**PE 15:0_15:0**

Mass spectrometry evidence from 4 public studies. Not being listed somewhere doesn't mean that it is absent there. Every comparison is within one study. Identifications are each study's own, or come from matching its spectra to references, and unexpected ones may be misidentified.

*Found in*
- saliva (Homo sapiens); 1 study
- colon contents (Mus musculus); 1 study
- colon contents (Mus musculus with Trichinella spiralis); 1 study
- cultured cells (Streptomyces ambofaciens); 1 study

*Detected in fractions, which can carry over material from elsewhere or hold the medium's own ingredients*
- synthetic bacterial community culture, culture medium (microbial community); 1 study